Title: Metabolites of Helicobacter pylori-infected human AGS gastric cells (reverse-phase LC-MS, negative ion mode)

AGS is a human gastric adenocarcinoma cell line widely used to model the stomach lining. Here the cells were infected with Helicobacter pylori, the bacterium behind most chronic gastritis, before small molecules were extracted with aqueous methanol. Compounds were detected by untargeted reverse-phase LC-MS/MS in negative ion mode.

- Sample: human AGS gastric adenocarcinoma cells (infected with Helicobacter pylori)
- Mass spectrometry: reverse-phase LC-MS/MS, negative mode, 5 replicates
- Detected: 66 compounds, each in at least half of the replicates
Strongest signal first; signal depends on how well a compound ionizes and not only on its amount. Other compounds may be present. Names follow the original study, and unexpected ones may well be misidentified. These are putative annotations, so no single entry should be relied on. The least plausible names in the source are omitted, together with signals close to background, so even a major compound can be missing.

- Succinic acid
- 2-Oxoadipic acid
- Xanthosine
- Thymidine
- Malic acid
- CAR 2:0
- LPE 18:1
- Ornithine
- Uridine
- Stearic acid
- Guanosine
- Pro-Leu
- Orotic acid
- 2-Oxo-4-methylthiobutanoic acid
- 5-Methyl-2'-deoxycytidine
- LPE 18:0
- N-Acetylneuraminic acid
- 4-Hydroxyphenyllactic acid
- Riboflavin
- Citric acid
- 2'-Deoxyinosine
- GMP
- Tryptophan
- Ala-Leu
- Glycerol 3-phosphate
- LPC 18:0
- Ala-Val
- Gluconic acid
- AMP
- LPC 16:0
- Deoxyguanosine
- Adenine
- FMN
- Cysteine-glutathione disulfide
- LPE 16:1
- Pseudouridine
- Arachidonic acid
- LPE 20:4
- Ribose
- CMP-N-acetylneuraminic acid
- LPC 18:1
- UMP
- LPE 16:0
- Leu-Pro
- Asparagine
- Capric acid
- Docosahexaenoic acid
- Cys-Gly
- LPC 16:1
- Pantetheine
- LPE 22:6
- Pentadecanoic acid
- PC 16:0_16:0
- cAMP
- LPE 22:5
- Docosapentaenoic acid
- LPE 22:4
- LPE 18:2
- Linoleic acid
- Deoxyuridine
- FA 20:1
- LPC 20:4
- LPC 18:2
- EPA
- FA 20:2
- N2,N2-Dimethylguanosine

Succinic acid and 2-oxoadipic acid give the strongest signals, followed by nucleosides such as xanthosine and thymidine and the TCA-cycle intermediate malic acid. The harvested material includes the infecting bacteria, so part of any metabolite pool may come from H. pylori rather than from the human cells.